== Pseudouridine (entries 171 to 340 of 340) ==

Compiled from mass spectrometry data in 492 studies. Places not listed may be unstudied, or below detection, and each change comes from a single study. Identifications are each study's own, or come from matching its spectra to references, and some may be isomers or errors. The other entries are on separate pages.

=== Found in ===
* 786-O cells (Homo sapiens) [1 study]
* follicular fluid (Homo sapiens) [1 study]
* THP-1 cells (Homo sapiens) [1 study]
* pancreas (Homo sapiens) [1 study]
* Panc 10.05 cells (Homo sapiens) [1 study]
* ISE6 cells (Ixodes scapularis) [1 study]
* ISE6 cells (Ixodes scapularis with Anaplasma phagocytophilum) [1 study]
* ISE6 cells (Ixodes scapularis with Borrelia burgdorferi) [1 study]
* ISE6 cells (Ixodes scapularis with Rickettsia buchneri) [1 study]
* cultured cells (Komagataella phaffii) [1 study]
* bud (Lycium barbarum) [1 study]
* anterior insular cortex (Macaca fascicularis) [1 study]
* parietal cortex (Macaca fascicularis) [1 study]
* primary visual cortex (Macaca fascicularis) [1 study]
* leaf (Medicago sativa) [1 study]
* seed (Medicago truncatula) [1 study]
* sperm (Mus musculus) [1 study]
* oral squamous cell carcinoma (Mus musculus) [1 study]
* heart left ventricle (Mus musculus) [1 study]
* feces (Mus musculus with Rhizopus microsporus) [1 study]
* RAW264.7 cells (Mus musculus) [1 study]
* hepatocellular carcinoma (Mus musculus) [1 study]
* BV-2 cells (Mus musculus) [1 study]
* 4T1 tumor (Mus musculus) [1 study]
* KPC cells (Mus musculus) [1 study]
* MSIE cells (Mus musculus) [1 study]
* intestine (Mus musculus) [1 study]
* liver tumor (Mus musculus) [1 study]
* subcutaneous adipose tissue (Mus musculus) [1 study]
* lung (Mus musculus) [1 study]
* colonic contents (Mus musculus) [1 study]
* intestinal contents (Mus musculus with Escherichia coli) [1 study]
* stomach (Mus musculus) [1 study]
* kidney (Mus musculus) [1 study]
* NIH-3T3 cells (Mus musculus) [1 study]
* lens (Mus musculus) [1 study]
* epididymal white adipose tissue (Mus musculus) [1 study]
* skeletal muscle (Mus musculus) [1 study]
* visceral white adipose tissue (Mus musculus) [1 study]
* embryonic stem cells (Mus musculus) [1 study]
* prostate (Mus musculus) [1 study]
* placenta (Mus musculus) [1 study]
* fetal serum (Mus musculus) [1 study]
* embryonic fibroblasts (Mus musculus) [1 study]
* bone marrow-derived macrophages (Mus musculus) [1 study]
* macrophages (Mus musculus) [1 study]
* striatum (Mus musculus) [1 study]
* blood serum (Mus musculus with Babesia microti) [1 study]
* bone marrow stromal cells (Mus musculus) [1 study]
* bone marrow monocytes (Mus musculus) [1 study]
* leaf (Nicotiana tabacum) [1 study]
* cultured cells (Nostoc sp.) [1 study]
* blood serum (Oreochromis niloticus) [1 study]
* longissimus dorsi muscle (Oryctolagus cuniculus) [1 study]
* rumen fluid (Ovis aries) [1 study]
* feces (Ovis aries) [1 study]
* milk (Ovis aries) [1 study]
* rhizome (Paris polyphylla) [1 study]
* cultured cells (Prochlorococcus marinus) [1 study]
* cultured cells (Proteus mirabilis) [1 study]
* cultured cells (Pseudomonas aeruginosa) [1 study]
* cultured cells (Pseudomonas umsongensis) [1 study]
* colon (Rattus norvegicus) [1 study]
* intestinal contents (Rattus norvegicus) [1 study]
* urine (Rattus norvegicus) [1 study]
* INS-1 cells (Rattus norvegicus) [1 study]
* kidney (Rattus norvegicus) [1 study]
* cultured cells (Saccharomyces cerevisiae) [1 study]
* shoot (Secale cereale) [1 study]
* leaf (Solanum lycopersicum) [1 study]
* root tip (Solanum lycopersicum) [1 study]
* leaf (Solanum tuberosum) [1 study]
* cultured cells (Streptococcus pneumoniae) [1 study]
* cultured cells (Streptomyces clavuligerus) [1 study]
* cultured cells (Streptomyces virginiae) [1 study]
* biceps femoris muscle (Sus scrofa) [1 study]
* blood plasma (Sus scrofa) [1 study]
* cervix (Sus scrofa) [1 study]
* endometrium (Sus scrofa) [1 study]
* colon contents (Sus scrofa) [1 study]
* placenta (Sus scrofa) [1 study]
* heart (Sus scrofa) [1 study]
* IPEC-J2 cells (Sus scrofa) [1 study]
* IPEC-J2 cells (Sus scrofa with Porcine epidemic diarrhea virus) [1 study]
* IPEC-J2 cells (Sus scrofa with Rotavirus A) [1 study]
* IPEC-J2 cells (Sus scrofa with Rotavirus A with Porcine epidemic diarrhea virus) [1 study]
* cultured cells (Synechococcus sp.) [1 study]
* feces (Taeniopygia guttata) [1 study]
* feces (Trachemys scripta elegans) [1 study]
* anther (Triticum aestivum with Fusarium graminearum) [1 study]
* semen (Tursiops truncatus) [1 study]
* seminal plasma (Tursiops truncatus) [1 study]
* cultured cells (Yarrowia lipolytica) [1 study]
* leaf (Zea mays) [1 study]
* salt marsh sediment (microbial community) [1 study]
* soil (microbial community) [1 study]
* hindgut (microbial community with Apis mellifera) [1 study]
* rhizosphere (microbial community with Nicotiana tabacum) [1 study]
* supragingival dental plaque (microbial community with Homo sapiens) [1 study]

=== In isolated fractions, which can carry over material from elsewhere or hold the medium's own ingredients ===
* cultured cells, culture medium (Akkermansia muciniphila) [1 study]
* leaf surface, surface wash (Arabidopsis thaliana) [1 study]
* cultured cells, culture medium (Aspergillus fumigatus) [1 study]
* cultured cells, extracellular vesicles (Bacillus subtilis) [1 study]
* cultured cells, culture medium (Bacillus subtilis) [1 study]
* root apoplastic fluid, culture medium (Brassica rapa with Pseudomonas sp.) [1 study]
* duodenum, mucus (Camelus bactrianus) [1 study]
* jejunum, mucus (Camelus bactrianus) [1 study]
* ileum, mucus (Camelus bactrianus) [1 study]
* flower, culture medium (Dendrobium officinale) [1 study]
* cultured cells, culture medium (Enterococcus faecalis) [1 study]
* cultured cells, culture medium (Enterococcus faecium) [1 study]
* leaf, nanovesicles (Eruca vesicaria subsp. sativa) [1 study]
* cultured cells, outer membrane vesicles (Escherichia coli) [1 study]
* culture medium (Escherichia coli) [1 study]
* PANC-1 cells, culture medium (Homo sapiens) [1 study]
* urine, extracellular vesicles (Homo sapiens) [1 study]
* Ect1/E6E7 cells, culture medium (Homo sapiens) [1 study]
* Ect1/E6E7 cells, culture medium (Homo sapiens with Lactobacillus crispatus) [1 study]
* End1/E6E7 cells, culture medium (Homo sapiens) [1 study]
* End1/E6E7 cells, culture medium (Homo sapiens with Gardnerella vaginalis) [1 study]
* End1/E6E7 cells, culture medium (Homo sapiens with Lactobacillus crispatus) [1 study]
* VK2/E6E7 cells, culture medium (Homo sapiens) [1 study]
* VK2/E6E7 cells, culture medium (Homo sapiens with Gardnerella vaginalis) [1 study]
* VK2/E6E7 cells, culture medium (Homo sapiens with Lactobacillus crispatus) [1 study]
* gastric cancer organoids, culture medium (Homo sapiens) [1 study]
* HepG2 cells, culture medium (Homo sapiens) [1 study]
* HCE-T cells, culture medium (Homo sapiens) [1 study]
* cultured cells, culture medium (Klebsiella aerogenes) [1 study]
* cultured cells, culture medium (Lacticaseibacillus rhamnosus) [1 study]
* cultured cells, outer membrane vesicles (Lactococcus lactis) [1 study]
* cultured cells, culture medium (Limosilactobacillus fermentum) [1 study]
* cultured cells, culture medium (Morganella morganii) [1 study]
* proximal colon, mucus (Mus musculus) [1 study]
* mid colon, mucus (Mus musculus) [1 study]
* distal colon, mucus (Mus musculus) [1 study]
* MSIE cells, culture medium (Mus musculus) [1 study]
* cultured cells, culture medium (Proteus mirabilis) [1 study]
* cultured cells, culture medium (Providencia stuartii) [1 study]
* cultured cells, culture medium (Rhizopus microsporus) [1 study]
* cultured cells, extracellular vesicles (Shewanella oneidensis) [1 study]
* cultured cells, culture medium (Staphylococcus aureus) [1 study]
* cultured cells, culture medium (Streptomyces sp. HU2014) [1 study]

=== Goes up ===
* anthers of Triticum aestivum plants at flowering; Fusarium graminearum co-culture 24 h vs 0 h: 4.4-fold (n=3)
* blood serum of BALB/c mice; co-housed with pet store mice (4 weeks) vs specific pathogen-free, BALB/c: 1.8-fold (n=6)
* serum of adult sepsis patients; carbapenem-susceptible K. pneumoniae sepsis vs culture-negative sepsis: 2.1-fold (n=15)
* human serum; chronic kidney disease vs healthy: 3-fold (n=9)
* splenic CD8+ T cells from 8-week-old C57BL/6J mice, cultured in vitro; 96 h after activation vs naive (0 h): 2.6-fold (n=3)
* colon tissue of male C57BL/6 mice; DSS-induced colitis vs healthy control: 2.7-fold (n=6)
* Aeromonas veronii C4 cells; ssrA (tmRNA) deletion vs wild type: 2.3-fold (n=6)
* LB broth culture supernatant for Sphingomonas paucimobilis; Sphingomonas paucimobilis-conditioned vs uninoculated LB medium: 4.9-fold (n=3)
* DMEM/F12 culture medium; E. coli-conditioned vs fresh DMEM/F12 medium: 2.5-fold (n=5)
* human erythroblasts differentiated in culture from cord blood CD34+ cells; 0.2 µM DZNep (4 days) vs DMSO: 2.5-fold (n=3)
* rectal feces of Hu sheep lambs; after weaning vs before weaning: 1.9-fold (n=13)
* feces of male C57BL/6J mice; azithromycin exposure vs no antibiotic: 2.8-fold (n=10)
* culture medium of human HepG2 cells; 72 h vs 0 h of medium conditioning by cells: 3.2-fold (n=3, technical repeats)
* human urine; chronic kidney disease vs healthy: 2.5-fold (n=9)

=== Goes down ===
* serum of male C57BL/6 mice; high-dose Artemisia argyi aqueous extract pretreatment vs none, both given intratracheal LPS: 1.5-fold (n=5)
* mycelium of Streptomyces strain KH13 (Streptomyces virginiae) scraped from CPDA plates; confrontation culture with fungal pathogen vs KH13 grown alone: 1.8-fold (n=3)
* methanol extracts of Escherichia coli BL21-derived expression strains grown in LB; IPTG plus PPDA vs no inducer, BL21(IL3) pET15b-eGFP: 1.7-fold (n=3)
* feces of mice; DSS-induced colitis vs healthy: 4.7-fold (n=9)
* feces of adults; functional constipation vs healthy: 2.2-fold (n=21)
* feces of mice; high-fat diet vs control diet: 4.8-fold (n=3)
* kidney of adult male C57BL/6 mice; unilateral ischemia-reperfusion vs sham surgery (day 10): 1.8-fold (n=4)
* mucus layer scraped from the proximal colon of mice; 4-day antibiotics vs untreated, proximal colon: 3.4-fold (n=8)
* mature grains of Amaranthus cruentus; cultivar Hopi Red Dye vs Golden Giant: 1.6-fold (n=3)
* abdominal subcutaneous adipose tissue of C57BL/6J mice; beinaglutide vs vehicle (7 weeks), both on a high-fat diet: 1.6-fold (n=6)
* taproots of greenhouse-grown sugarbeet (Beta vulgaris) plants; 120 d storage at 12 °C vs at harvest: 2-fold (n=6)
* bodies (thorax and abdomen) of adult male Drosophila melanogaster (w1118CS); refed with glucose (1 h) vs fasted, after 7 days of high sugar diet: 1.9-fold (n=5)
* bodies (thorax and abdomen) of adult male Drosophila melanogaster (w1118CS); high sugar diet (7 days) vs control diet, both refed with glucose: 2.1-fold (n=5)

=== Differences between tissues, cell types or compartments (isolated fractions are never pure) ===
* Solanum lycopersicum; root tip vs leaf, control plants: 1.6-fold higher (n=6)